**Metabolites in Staphylococcus aureus RN4220 cells by negative-mode flow-injection MS**

Cells of the plasmid-free laboratory strain Staphylococcus aureus RN4220 were grown for five hours in a rich peptone and yeast-extract medium with a little glucose. They were collected on a filter, washed and extracted in cold methanol, acetonitrile and water. The extracts were injected straight into a high-resolution mass spectrometer without chromatography, and signals were named by matching their mass to metabolites in a genome-scale bacterial metabolic model.

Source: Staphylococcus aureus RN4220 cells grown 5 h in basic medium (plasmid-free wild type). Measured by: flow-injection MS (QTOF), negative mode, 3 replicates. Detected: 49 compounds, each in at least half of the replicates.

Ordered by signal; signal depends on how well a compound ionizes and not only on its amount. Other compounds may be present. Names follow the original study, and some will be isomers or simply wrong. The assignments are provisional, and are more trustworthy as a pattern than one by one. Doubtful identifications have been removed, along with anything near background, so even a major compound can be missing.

Aspartic acid; Glutamic acid; Leucine; Alanine; Glutamine; Valine; Asparagine; Proline; Lysine; Phosphate; Histidine; Glucose; Phenylalanine; Glycine; Succinic acid; Lactic acid; Adenine; Fumaric acid; Tyrosine.
Methionine; Threonine; Arginine; 2-Oxobutanoic acid; Ornithine; Tryptophan; Serine; 3-Methyl-2-oxobutanoic acid; Citrulline; UMP; Citric acid; Pyruvic acid; Malic acid; Cytidine; Uracil; Ketoleucine; Hypoxanthine; Glycerol 3-phosphate; Cysteine.
Glycerophosphoglycerol: found in 2 of 3; 2-Acetolactic acid: found in 2 of 3; AMP; Pantothenic acid; 2-Oxoglutaric acid; Acetyl-CoA: found in 2 of 3; Guanine; Glycerol; FAD: found in 2 of 3; Adenosine: found in 2 of 3; N-Acetylglucosamine: found in 2 of 3.

Free amino acids dominate the list, led by aspartate and glutamate, with TCA-cycle acids such as succinate, fumarate, malate and citrate further down. Because there is no chromatographic separation, compounds of identical mass cannot be told apart, so leucine includes isoleucine and citrate includes isocitrate.